PC 35:5

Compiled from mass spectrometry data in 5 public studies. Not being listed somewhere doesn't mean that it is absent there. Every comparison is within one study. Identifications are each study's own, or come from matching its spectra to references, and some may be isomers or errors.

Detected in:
wing (Bombyx mori) [1 study]
young adult (Caenorhabditis elegans) [1 study]
blood plasma (Homo sapiens) [1 study]
blood serum (Homo sapiens) [1 study]
ovary (Mytilus edulis) [1 study]
testis (Mytilus edulis) [1 study]